## Positive-mode intestinal metabolites of largemouth bass fed control, high-fat or high-fat plus Cetobacterium somerae diets

Three groups of largemouth bass received a control diet, a high-fat diet, or the high-fat diet with added live Cetobacterium somerae LY-01, a gut bacterium of freshwater fish tested as a probiotic. Intestinal contents, pooled from several fish per replicate, were analysed by untargeted positive-mode LC-MS. Acylcarnitines are fatty acids linked to carnitine, the form in which fatty acids are carried into mitochondria for oxidation.

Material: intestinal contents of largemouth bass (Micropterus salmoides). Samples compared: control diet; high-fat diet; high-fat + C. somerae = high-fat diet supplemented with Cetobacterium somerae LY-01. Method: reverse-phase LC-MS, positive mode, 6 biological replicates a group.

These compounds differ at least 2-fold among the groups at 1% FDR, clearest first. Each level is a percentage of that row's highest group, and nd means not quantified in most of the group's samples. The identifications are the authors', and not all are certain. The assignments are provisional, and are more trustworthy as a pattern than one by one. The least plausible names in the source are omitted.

molecule,control diet,high-fat diet,high-fat + C. somerae
CAR 18:2,8,90,100
CAR 20:4,10,71,100
CAR 18:1,13,86,100
CAR 20:5,8,82,100
CAR 14:2,16,68,100
CAR 12:0,13,70,100
Thiamine,100,14,8
CAR 16:0,19,93,100
CAR 14:0,18,87,100
Taurine,100,16,33
CAR 14:1,17,70,100
CAR 10:0,18,60,100
CAR 16:1,25,79,100
CAR 10:1,19,62,100
CAR 18:0,28,99,100
Betaine,53,100,17
CAR 12:1,17,62,100
CAR 8:0,22,55,100
Agmatine,100,30,42
Pro-Leu,51,23,100
His-Trp,100,40,16
Trimethylamine N-oxide,17,100,37
Anserine,100,31,28
Glu-Lys,47,100,31
Serine,72,100,31
Glu-Glu,31,100,37
Ile-Glu,40,100,67
Arginine,100,86,38
Tyr-Glu,42,100,59
LPC 22:4,44,100,96
Asparagine,74,100,42
Uracil,100,47,58

Acylcarnitines with chains from 8 to 20 carbons are all low under the control diet, higher on the high-fat diet and highest with the bacterium added. Thiamine, taurine, anserine and agmatine instead peak under the control diet. Diet composition differs between groups, so some compounds may come straight from the feed.